8-Amino-7-oxononanoic acid

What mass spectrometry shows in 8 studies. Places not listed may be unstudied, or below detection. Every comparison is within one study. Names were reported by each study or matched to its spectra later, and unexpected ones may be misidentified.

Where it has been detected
- cultured cells (Bacillus siamensis); 1 study
- cultured cells (Bacteria); 1 study
- cultured cells (Escherichia coli); 1 study
- cultured cells (Helicobacter pylori); 1 study
- cultured cells (Mycolicibacterium smegmatis); 1 study
- cultured cells (Proteus mirabilis); 1 study
- cultured cells (Pseudomonas umsongensis); 1 study
- cultured cells (Salmonella enterica); 1 study

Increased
- cells of Pseudomonas umsongensis strain CR14; pvdA deletion vs wild type, both grown with 2.0 mg/L cadmium: 1.5× (n=6)